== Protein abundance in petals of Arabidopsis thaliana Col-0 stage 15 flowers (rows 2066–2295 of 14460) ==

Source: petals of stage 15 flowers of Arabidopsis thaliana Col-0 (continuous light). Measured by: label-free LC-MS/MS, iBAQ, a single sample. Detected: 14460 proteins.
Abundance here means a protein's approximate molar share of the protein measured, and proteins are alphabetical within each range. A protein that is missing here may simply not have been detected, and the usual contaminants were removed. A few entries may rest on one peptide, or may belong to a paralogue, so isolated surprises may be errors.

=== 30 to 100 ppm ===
Gene,Accession,Protein name
AAE1,F4HUK6,Butanoate--CoA ligase AAE1
AAE15,Q8W471,"Long-chain-fatty-acid--[acyl-carrier-protein] ligase AEE15, chloroplastic"
ABCB2,Q8LPK2,ABC transporter B family member 2
ABCC1,Q9C8G9,ABC transporter C family member 1
ABCI20,Q9LZ98,ABC transporter I family member 20
ABCI6,Q9CAF5,"ABC transporter I family member 6, chloroplastic"
ACX1.2,Q9ZQP2,Putative peroxisomal acyl-coenzyme A oxidase 1.2
AGO4,Q9ZVD5,Protein argonaute 4
AKR4C10,Q84TF0,Aldo-keto reductase family 4 member C10
AL4,O81488,PHD finger protein ALFIN-LIKE 4
AL7,Q8LA16,PHD finger protein ALFIN-LIKE 7
ALDH2B7,Q8S528,"Aldehyde dehydrogenase family 2 member B7, mitochondrial"
AP2M,O23140,AP-2 complex subunit mu
ARAC6,Q9SBJ6,Rac-like GTP-binding protein ARAC6
At1g04290,AT1G04290,(thale cress) hypothetical protein
At1g05350,O23034,Ubiquitin-like modifier-activating enzyme 5
At1g07440,P0DKI3,Tropinone reductase homolog At1g07440
At1g08370,Q9SJF3,mRNA-decapping enzyme-like protein
At1g19880,AT1G19880,Regulator of chromosome condensation (RCC1) family protein
At1g21850,AT1G21850,Sks8
At1g22280,Q9LME4,Probable protein phosphatase 2C 9
At1g23130,AT1G23130,At1g23130/T26J12_10
At1g27090,AT1G27090,(thale cress) hypothetical protein
At1g31730,Q8L7A9,AP-4 complex subunit epsilon
At1g44835,AT1G44835,YbaK/aminoacyl-tRNA synthetase-associated domain-containing protein
At1g49140,Q9M9B4,NADH dehydrogenase [ubiquinone] 1 beta subcomplex subunit 10-A
At1g50380,AT1G50380,Prolyl endopeptidase
AT1G51400,AT1G51400,
At1g52600,AT1G52600,Signal peptidase complex catalytic subunit SEC11
At1g55160,AT1G55160,WAS/WASL-interacting family protein
At1g56580,AT1G56580,(thale cress) hypothetical protein
At1g63060,AT1G63060,Uncharacterized protein
At1g63660,AT1G63660,GMP synthase [glutamine-hydrolyzing]
At1g64390,Q42059,Endoglucanase 6
At1g69510,AT1G69510,cAMP-regulated phosphoprotein 19-related protein
At1g71840,AT1G71840,Transducin family protein / WD-40 repeat family protein
At1g72230,AT1G72230,(thale cress) hypothetical protein
At1g79990,Q9CAA0,Coatomer subunit beta'-1
At2g16940,AT2G16940,At2g16940
At2g25430,Q8LF20,Putative clathrin assembly protein At2g25430
AT2G30000,AT2G30000,
At2g46140,O82355,Desiccation-related protein At2g46140
At2g47970,O82264,NPL4-like protein 2
At3g04780,Q9SQZ9,PITH domain-containing protein At3g04780
At3g04830,AT3G04830,ER membrane protein complex subunit 2
AT3G05000,AT3G05000,
At3g08740,AT3G08740,Elongation factor P (EF-P) family protein
At3g15280,AT3G15280,(thale cress) hypothetical protein
At3g23450,AT3G23450,Uncharacterized protein At3g23450
At3g28220,AT3G28220,AT3g28220/T19D11_3
AT3G52230,AT3G52230,
At3g59840,AT3G59840,Allyl alcohol dehydrogenase-like protein
At3g61200,AT3G61200,Thioesterase domain-containing protein
AT3G62840,AT3G62840,
At4g01897,AT4G01897,At4g01897
At4g12340,AT4G12340,AT4g12340/T4C9_180
At4g28706,AT4G28706,PfkB-like carbohydrate kinase family protein
At4g33360,AT4G33360,Uncharacterized protein At4g33360
At4g37210,AT4G37210,Tetratricopeptide SHNi-TPR domain-containing protein
At4g37550,AT4G37550,Acetamidase/Formamidase family protein
AT5G08540,AT5G08540,
AT5G08580,AT5G08580,
At5g10780,AT5G10780,ER membrane protein complex subunit 4
At5g11680,AT5G11680,Classical AGP protein
AT5G11720,AT5G11720,
AT5G17070,AT5G17070,
At5g17530,AT5G17530,"phosphoglucomutase (alpha-D-glucose-1,6-bisphosphate-dependent)"
At5g18800,Q8LGE7,NADH dehydrogenase [ubiquinone] 1 alpha subcomplex subunit 8-B
At5g18970,AT5G18970,(thale cress) hypothetical protein
At5g19485,AT5G19485,Translation initiation factor eIF2B subunit gamma
At5g23250,Q8LAD2,"Succinate--CoA ligase [ADP-forming] subunit alpha-2, mitochondrial"
At5g23890,AT5G23890,AT5G23890 protein
At5g27430,Q53YF3,Signal peptidase complex subunit 3B
At5g27670,Q94F49,Probable histone H2A.5
AT5G43960,AT5G43960,
At5g48960,AT5G48960,"HAD-superfamily hydrolase, subfamily IG, 5'-nucleotidase"
At5g49555,AT5G49555,Pyridine nucleotide-disulfide oxidoreductase domain-containing protein 2
At5g49950,AT5G49950,Alpha/beta-Hydrolases superfamily protein
At5g55530,AT5G55530,(thale cress) hypothetical protein
At5g61510,AT5G61510,Probable quinone oxidoreductase
ATARFC1,AT3G22950,
ATG3,Q0WWQ1,Autophagy-related protein 3
ATR1,Q9SB48,NADPH--cytochrome P450 reductase 1
ATR2,Q9SUM3,NADPH--cytochrome P450 reductase 2
ATSEH,AT2G26740,
AXR1,P42744,NEDD8-activating enzyme E1 regulatory subunit AXR1
B''GAMMA,Q8VZQ4,Probable serine/threonine protein phosphatase 2A regulatory subunit B''gamma
BAG4,Q8RX71,BAG family molecular chaperone regulator 4
BAM2,O65258,"Beta-amylase 2, chloroplastic"
BCAT3,Q9M401,"Branched-chain-amino-acid aminotransferase 3, chloroplastic"
BOLA4,Q9LF68,"Protein BOLA4, chloroplastic/mitochondrial"
BXL6,Q9LXA8,Probable beta-D-xylosidase 6
CAD8,Q02972,Cinnamyl alcohol dehydrogenase 8
CAND1,Q8L5Y6,Cullin-associated NEDD8-dissociated protein 1
CAS1,P38605,Cycloartenol synthase
CCD4,O49675,"Probable carotenoid cleavage dioxygenase 4, chloroplastic"
CHC1,Q0WNJ6,Clathrin heavy chain 1
CK1,Q9M9H6,Probable choline kinase 1
CKA2,Q08466,Casein kinase II subunit alpha-2
CLSC5,Q8RWB7,Probable methyltransferase At1g29790
CP29A,Q43349,"29 kDa ribonucleoprotein, chloroplastic"
CP33,Q39061,"RNA-binding protein CP33, chloroplastic"
CSN3,Q8W575,COP9 signalosome complex subunit 3
CYP89A9,Q9SRQ1,Cytochrome P450 89A9
CYSD1,Q9S6Z7,Bifunctional L-3-cyanoalanine synthase/cysteine synthase D1
DAAT,Q8L493,"D-amino-acid transaminase, chloroplastic"
DEK4,F4K4Y5,DEK domain-containing chromatin-associated protein 4
DGK3,Q8VZG1,Diacylglycerol kinase 3
DHNAT1,Q9SX65,"1,4-dihydroxy-2-naphthoyl-CoA thioesterase 1"
DRMH1,P93017,Dormancy-associated protein homolog 1
DSK2A,Q9SII9,Ubiquitin domain-containing protein DSK2a
EBM,Q75W54,Mannosylglycoprotein endo-beta-mannosidase
ECI2,O23299,"Enoyl-CoA delta isomerase 2, peroxisomal"
EIF4E1,O23252,Eukaryotic translation initiation factor 4E-1
ERDJ2A,Q0WT48,DnaJ protein ERDJ2A
FAD2,P46313,Delta(12)-fatty-acid desaturase
FAP3,Q9C8L2,"Fatty-acid-binding protein 3, chloroplastic"
FLA3,Q9ZQ23,Fasciclin-like arabinogalactan protein 3
FMT,F4J5S1,Clustered mitochondria protein
FTSZ1,Q42545,"Cell division protein FtsZ homolog 1, chloroplastic"
GAPC2,Q9FX54,"Glyceraldehyde-3-phosphate dehydrogenase GAPC2, cytosolic"
GASA10,Q8LFM2,Gibberellin-regulated protein 10
GER1,O49213,GDP-L-fucose synthase 1
GER2,Q9LMU0,Putative GDP-L-fucose synthase 2
GGCT2;3,Q84QC1,Gamma-glutamylcyclotransferase 2-3
GPP1,F4JTE7,"(DL)-glycerol-3-phosphatase 1, mitochondrial"
GRXS15,Q8LBK6,"Monothiol glutaredoxin-S15, mitochondrial"
GSTF2,P46422,Glutathione S-transferase F2
HISN8,Q9C5U8,"Histidinol dehydrogenase, chloroplastic"
HIT4,A2RVJ8,Protein HEAT INTOLERANT 4
HLB1,Q9FHY8,Protein HLB1
HNL,Q9LFT6,Alpha-hydroxynitrile lyase
HOL1,Q0WP12,Thiocyanate methyltransferase 1
HSD2,Q9STY8,11-beta-hydroxysteroid dehydrogenase-like 2
HXK2,P93834,Hexokinase-2
IBL1,Q9M0B9,Transcription factor IBH1-like 1
IDH2,P93032,"Isocitrate dehydrogenase [NAD] regulatory subunit 2, mitochondrial"
IMPA4,O80480,Importin subunit alpha-4
IPK2b,Q9FLT2,Inositol polyphosphate multikinase beta
ISPH,Q94B35,"4-hydroxy-3-methylbut-2-enyl diphosphate reductase, chloroplastic"
JAL22,O80950,Jacalin-related lectin 22
KAI2,Q9SZU7,Probable esterase KAI2
KIN10,Q38997,SNF1-related protein kinase catalytic subunit alpha KIN10
KNAT4,P48001,Homeobox protein knotted-1-like 4
LHCB2.2,Q9S7J7,"Chlorophyll a-b binding protein 2.2, chloroplastic"
LHCB4.3,Q9S7W1,"Chlorophyll a-b binding protein CP29.3, chloroplastic"
LON1,P93655,"Lon protease homolog 1, mitochondrial"
LSM7,Q9SI54,Sm-like protein LSM7
LYM2,O23006,LysM domain-containing GPI-anchored protein 2
MDAR4,Q9LK94,"Monodehydroascorbate reductase 4, peroxisomal"
MIC10,Q8LAJ9,MICOS complex subunit MIC10
MOS11,Q9LZ08,Protein MODIFIER OF SNC1 11
MPK3,Q39023,Mitogen-activated protein kinase 3
NADP-ME4,Q9CA83,"NADP-dependent malic enzyme 4, chloroplastic"
NAT6,Q27GI3,Nucleobase-ascorbate transporter 6
NBP35,Q8H1Q2,Cytosolic Fe-S cluster assembly factor NBP35
NDB2,Q94BV7,"External alternative NAD(P)H-ubiquinone oxidoreductase B2, mitochondrial"
NHL1,Q9SRN0,NDR1/HIN1-like protein 1
NHL3,Q9FNH6,NDR1/HIN1-like protein 3
NTRC,O22229,NADPH-dependent thioredoxin reductase 3
OVA9,Q8W4F3,"Glutamine--tRNA ligase, cytoplasmic"
P2,Q39173,NADP-dependent alkenal double bond reductase P2
P4H5,Q24JN5,Prolyl 4-hydroxylase 5
PCAP2,Q9LU05,Plasma membrane-associated cation-binding protein 2
PDCB2,Q9SD84,PLASMODESMATA CALLOSE-BINDING PROTEIN 2
PER31,Q9LHA7,Peroxidase 31
PEX14,Q9FXT6,Peroxisomal membrane protein PEX14
PEX22,Q9LSX7,Peroxisome biogenesis protein 22
PEX4,Q8LGF7,Protein PEROXIN-4
PGD1,Q9SH69,"6-phosphogluconate dehydrogenase, decarboxylating 1, chloroplastic"
PGMP,Q9SCY0,"Phosphoglucomutase, chloroplastic"
PIRL4,Q9SVW8,Plant intracellular Ras-group-related LRR protein 4
PLIM2A,O80839,LIM domain-containing protein PLIM2a
PPOX1,P55826,"Protoporphyrinogen oxidase 1, chloroplastic"
PRL1,Q42384,Protein pleiotropic regulatory locus 1
PRP39-1,Q93ZR3,Pre-mRNA-processing factor 39-1
PRP8A,Q9SSD2,Pre-mRNA-processing-splicing factor 8A
PSAG,Q9S7N7,"Photosystem I reaction center subunit V, chloroplastic"
PSBO2,Q9S841,"Oxygen-evolving enhancer protein 1-2, chloroplastic"
PUB6,O48700,U-box domain-containing protein 6
PXG4,Q9CAB7,Probable peroxygenase 4
RABA1A,P28185,Ras-related protein RABA1a
RABA1B,Q39222,Ras-related protein RABA1b
RABB1B,Q38922,Ras-related protein RABB1b
RABF2B,Q9SN68,Ras-related protein RABF2b
RBG5,Q9C909,"Glycine-rich RNA-binding protein 5, mitochondrial"
RER3,Q9C9Z2,"Protein RETICULATA-RELATED 3, chloroplastic"
RNS3,P42815,Ribonuclease 3
RPL10,Q9FY50,Large ribosomal subunit protein uL10c
RPL14A,Q9SIM4,Large ribosomal subunit protein eL14z
RPL19B,Q9LUQ6,Large ribosomal subunit protein eL19z
RPL24A,Q42347,Large ribosomal subunit protein eL24z
RPL27AC,P49637,Large ribosomal subunit protein uL15x
RPL9D,Q9SZX9,Large ribosomal subunit protein uL6x
RPP1A,Q8LCW9,Large ribosomal subunit protein P1w
RPS11B,O65569,Small ribosomal subunit protein uS17y
RPS20,Q9ASV6,Small ribosomal subunit protein bS20c
RS2Z33,Q8VYA5,Serine/arginine-rich splicing factor RS2Z33
SAC6,Q7X911,Phosphoinositide phosphatase SAC6
SAC7,Q9C5G5,Phosphoinositide phosphatase SAC7
SCE1,Q42551,SUMO-conjugating enzyme SCE1
SDHAF2,Q9FI44,"Succinate dehydrogenase assembly factor 2, mitochondrial"
SE,Q9ZVD0,Serrate RNA effector molecule
SEC221,Q94AU2,25.3 kDa vesicle transport protein SEC22-1
SEOA,Q93XX2,Protein SIEVE ELEMENT OCCLUSION A
SGPP,Q9ZVJ5,Haloacid dehalogenase-like hydrolase domain-containing protein Sgpp
SH3P2,Q8VWF1,SH3 domain-containing protein 2
SKP1B,Q9FHW7,SKP1-like protein 1B
SMB,AT4G20440,
SRP-54C,P49967,Signal recognition particle subunit SRP54 3
SS1,Q9FNF2,"Starch synthase 1, chloroplastic/amyloplastic"
STR9,O48529,"Rhodanese-like domain-containing protein 9, chloroplastic"
STT3A,Q93ZY3,Dolichyl-diphosphooligosaccharide--protein glycosyltransferase subunit STT3A
SUMO2,Q9FLP6,Small ubiquitin-related modifier 2
TIC40,Q9FMD5,"Protein TIC 40, chloroplastic"
TIM8,Q9XGY4,Mitochondrial import inner membrane translocase subunit TIM8
TMK4,Q9LK43,Receptor-like kinase TMK4
TMN11,Q9FYQ8,Transmembrane 9 superfamily member 11
TMN8,F4KIB2,Transmembrane 9 superfamily member 8
TOL1,Q9LFL3,TOM1-like protein 1
TRN1,Q8H0U4,Transportin-1
TUBB1,P12411,Tubulin beta-1 chain
TUBB7,P29515,Tubulin beta-7 chain
UBA2C,Q9LKA4,UBP1-associated protein 2C
UBC27,Q9FI61,Ubiquitin-conjugating enzyme E2 27
URH2,Q8LAC4,Probable uridine nucleosidase 2
VHA-c''1,Q9SZY7,V-type proton ATPase subunit c''1
VIP3,Q9SZQ5,WD repeat-containing protein VIP3
VSR1,P93026,Vacuolar-sorting receptor 1
WLIM2B,Q9M047,LIM domain-containing protein WLIM2b